## Metabolites detected in the intestinal contents of common carp (Cyprinus carpio) by HILIC LC-MS, negative ion mode

Common carp were fed a high-carbohydrate, high-fat diet for 56 days, with or without the probiotic bacterium Enterococcus faecalis. After a 24-hour fast, their intestinal contents were collected. This material mixes digested feed, gut microbes and shed host cells and secretions. Polar extracts were analysed by hydrophilic-interaction liquid chromatography with high-resolution mass spectrometry, and compounds were identified against a library of authentic standards.

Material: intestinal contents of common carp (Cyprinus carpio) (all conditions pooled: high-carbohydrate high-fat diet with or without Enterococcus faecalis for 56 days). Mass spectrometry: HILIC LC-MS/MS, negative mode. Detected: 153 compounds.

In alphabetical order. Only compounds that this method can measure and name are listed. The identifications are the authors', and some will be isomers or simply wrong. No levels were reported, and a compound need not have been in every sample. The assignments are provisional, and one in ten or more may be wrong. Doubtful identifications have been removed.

- 13-HODE
- 2-Aminoadipic acid
- 2-Aminobutyric acid
- 2-Hydroxybutyric acid
- 3-Aminoisobutyric acid
- 3-Hydroxyisovaleric acid
- 3-Methyl-2-oxovaleric acid
- 5-Methyluridine
- Adenine
- ADP-ribose
- Ala-Arg
- Ala-Gln
- Ala-Glu
- Ala-Gly
- Ala-His
- Ala-Leu
- Ala-Phe
- Alanine
- alpha-Linolenic acid
- ATP
- Benzoic acid
- CDP-choline
- CDP-ethanolamine
- Citric acid
- Coenzyme A
- Deoxyguanosine
- Deoxyuridine
- dGMP
- FA 20:2
- FA 22:6
- Fructose 1,6-bisphosphate
- Fumaric acid
- Galactose
- gamma-Glu-Glu
- gamma-Linolenic acid
- Gln-Gln
- Gln-Glu
- Gln-Ile
- Glu-Asp
- Glu-Met
- Glu-Ser
- Glu-Val
- Gluconic acid
- Glucose 6-phosphate
- Glucuronic acid
- Glutamic acid
- Glutathione
- Glutathione disulfide
- Gly-Leu
- Gly-Phe
- Gly-Pro
- Gly-Tyr
- Gly-Val
- Glyceric acid
- Glycerol 3-phosphate
- GMP
- Heptadecanoic acid
- His-Glu
- His-Val
- Histidine
- Hydroxyisocaproic acid
- Hydroxyphenyllactic acid
- Ile-Lys
- Indole-3-carboxaldehyde
- Lactic acid
- Lauric acid
- Leu-Ala
- Leu-Asp
- Leu-Glu
- Leu-Leu
- Leu-Trp
- Leu-Val
- LPA 16:0
- LPA 18:0
- LPA 18:1
- LPE 18:1
- LPI 18:2
- Lys-Asn
- Lys-Glu
- Lys-Thr
- Lys-Val
- Malic acid
- Met-Ser
- Met-Thr
- Met-Tyr
- Met-Val
- Methionine
- myo-Inositol
- N-Acetylhistidine
- N-Acetylmethionine
- N-Acetylneuraminic acid
- N-Acetyltyrosine
- N-Lactoyl-phenylalanine
- Nonanoic acid
- Oleic acid
- PA 16:0_18:1
- Palmitoleic acid
- Pantothenic acid
- PE O-18:1_22:6
- PE P-16:0/22:6
- Pentadecanoic acid
- PG 16:0_18:1
- Phe-Asn
- Phe-Leu
- Phe-Met
- Phe-Pro
- Phe-Tyr
- Phe-Val
- Phenyllactic acid
- Phosphate
- Phosphoethanolamine
- PI 18:0_20:4
- PI 18:0_22:6
- Pro-Ala
- Pro-Ile
- Pro-Leu
- Pro-Ser
- Pro-Tyr
- Proline
- PS 18:0_22:6
- Pseudouridine
- Pyrophosphate
- Pyruvic acid
- Quinolinic acid
- Ribose 5-phosphate
- Ribulose 5-phosphate
- S-Adenosylhomocysteine
- Ser-Ala
- Ser-Asn
- Ser-Asp
- Ser-His
- Ser-Ile
- Sorbitol
- Succinic acid
- Taurine
- Thr-Asn
- Thr-Asp
- Thr-Phe
- Thr-Ser
- Thr-Thr
- Threonic acid
- Trp-Phe
- Tryptophan
- Tyr-Tyr
- Tyrosine
- UDP
- UDP-glucose
- UDP-glucuronic acid
- Uric acid
- Val-Asp
- Val-Trp
- Xanthine
- Xanthosine

Many of the names are dipeptides, as expected in material where dietary protein is being broken down. Lipids carrying docosahexaenoic acid (22:6) recur across several classes, including PE P-16:0/22:6, PI 18:0_22:6 and PS 18:0_22:6, which fits the highly unsaturated membranes of fish. The list shows only which compounds were detected across all fish pooled, without amounts, so it says nothing about how abundant they are or how the two diets differ.